== Metabolites detected in yak liver under a high-concentrate diet, negative-ion LC-MS/MS ==

Liver tissue was collected from yaks (Bos grunniens) fed a high-concentrate (grain-rich) diet, some of which also received the probiotic bacterium Enterococcus faecalis JM263. The tissue was frozen in liquid nitrogen, extracted with cold methanol–water and surveyed by untargeted liquid chromatography–tandem mass spectrometry in negative ion mode. High-concentrate diets are used to speed fattening but can disturb rumen fermentation and strain the liver. This page lists the compounds identified across both diet groups together.

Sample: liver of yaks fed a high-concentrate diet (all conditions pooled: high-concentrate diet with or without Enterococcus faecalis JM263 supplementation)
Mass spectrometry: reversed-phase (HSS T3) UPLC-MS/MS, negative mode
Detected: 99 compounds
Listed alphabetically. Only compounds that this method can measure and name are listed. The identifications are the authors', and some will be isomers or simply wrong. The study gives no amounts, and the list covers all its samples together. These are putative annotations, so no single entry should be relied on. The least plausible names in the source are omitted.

12,13-DiHOME; 13-HODE; 2,3-Bisphosphoglyceric acid; 2-Oxoglutaric acid; 3-Hydroxydecanoic acid; 3-Hydroxydodecanoic acid; 3-Hydroxyhexadecanoic acid; 3-Hydroxyoctanoic acid; 3-Phosphoglyceric acid; 4-Hydroxybenzoic acid; 4-Pyridoxic acid; 9,10-DiHOME; ADP; Adrenic acid; Ala-Val; Allantoin; Arachidonic acid.
Ascorbic acid; Azelaic acid; CAR 17:0; Chenodeoxycholic acid; Cholic acid; Citric acid; Cytidine; Deoxyinosine; Deoxyuridine; Dihomo-gamma-linolenic acid; Docosahexaenoic acid; Docosapentaenoic acid; EPA; FA 20:1; FA 20:2; FAD; Glu-Glu.
Gluconic acid; Glucosamine 6-phosphate; Glycerophosphoethanolamine; Glycerophosphoglycerol; Glycerophosphoinositol; Heptadecanoic acid; Hydroxyphenyllactic acid; Ile-Ile; Indole-3-carboxaldehyde; Indole-3-carboxylic acid; Indoxyl sulfate; Isobutyrylglycine; Isovalerylglycine; Kynurenic acid; Leu-Pro; LPE 17:0; LPE 18:0.
LPE 18:2; LPE 22:4; LPE O-16:0; LPE O-18:0; LPE O-18:1; Malic acid; MG 18:1; Myristic acid; N-Acetylalanine; N-Acetylglucosamine 6-phosphate; N-Acetylleucine; N-Acetylmethionine; N-Acetylneuraminic acid; N-Acetylphenylalanine; N-Acetyltyrosine; N-Acetylvaline; N-Lactoyl-phenylalanine.
NADPH; Nicotinate D-ribonucleotide; Nicotinic acid; NMN; Oleic acid; p-Cresol sulfate; Palmitic acid; Palmitoleic acid; Pantetheine; Pentadecanoic acid; Phenol sulfate; Phenylacetylglycine; Phosphoethanolamine; Phytanic acid; Pyroglutamic acid; Pyrophosphate; Ribose 5-phosphate.
Sedoheptulose 7-phosphate; Sorbitol; Stearic acid; Succinic acid; Sulfate; Taurine; Taurochenodeoxycholic acid; Taurocholic acid; Thymidine; UMP; Val-Phe; Xanthine; Xanthosine 5'-monophosphate; Xanthurenic acid.

The list spans central carbon metabolism (citric, malic, succinic and 2-oxoglutaric acids; ribose 5-phosphate and sedoheptulose 7-phosphate from the pentose phosphate pathway), conjugated and free bile acids, and a range of polyunsaturated fatty acids with linoleate-derived oxylipins such as 13-HODE and the DiHOMEs. Odd-chain fatty acids (pentadecanoic, heptadecanoic) and phytanic acid fit a ruminant, whose rumen microbes and forage supply them. Indoxyl sulfate, p-cresol sulfate and phenol sulfate are host-conjugated products of gut microbial metabolism, whose microbial precursors reach the liver from the portal circulation and are largely sulfated there.